Nicotinamide riboside diet and heart lipids (negative-mode reversed-phase LC-MS) in Taz knockout mice

Taz knockout mice model Barth syndrome, in which loss of the acyltransferase tafazzin prevents remodelling of cardiolipin and causes cardiomyopathy. The knockout mice were fed either control chow or chow enriched with nicotinamide riboside, a precursor of NAD+, for eight weeks before their hearts were collected. Lipids were analysed by reversed-phase LC-MS in negative ion mode.

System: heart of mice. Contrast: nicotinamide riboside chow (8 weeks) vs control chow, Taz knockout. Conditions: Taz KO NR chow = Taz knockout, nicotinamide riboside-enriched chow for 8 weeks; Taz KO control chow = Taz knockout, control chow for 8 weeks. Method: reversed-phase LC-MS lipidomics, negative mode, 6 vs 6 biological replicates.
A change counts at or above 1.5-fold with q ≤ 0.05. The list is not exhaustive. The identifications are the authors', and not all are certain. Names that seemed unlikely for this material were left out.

Of 81 compounds tested, 8 were higher and 7 lower in “Taz KO NR chow” than in “Taz KO control chow”.

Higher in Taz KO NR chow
molecule,fold,replicates agreeing
PE P-34:3,2.9-fold,6/6
PE P-40:4,2-fold,6/6
PS 40:4,2-fold,6/6
PE P-34:2,1.9-fold,6/6
FA 18:3,1.9-fold,6/6
PS 34:2,1.7-fold,6/6
PE P-32:0,1.6-fold,6/6
PE P-36:4,1.5-fold,6/6

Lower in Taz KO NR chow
molecule,fold,replicates agreeing
PE P-36:5,3-fold,6/6
PS 38:7,2.6-fold,6/6
FA 20:5,2.5-fold,6/6
FA 22:5,1.8-fold,6/6
FA 22:6,1.7-fold,6/6
PE O-36:1,1.7-fold,6/6
PE O-38:1,1.5-fold,6/6

Several ether-linked phosphatidylethanolamines are higher on the supplemented diet, including PE P-34:3, P-34:2 and P-40:4. The free omega-3 fatty acids 20:5, 22:5 and 22:6 are lower. Differences in the fat composition of the two chows may contribute to the fatty acid shifts, as well as any effect of nicotinamide riboside itself.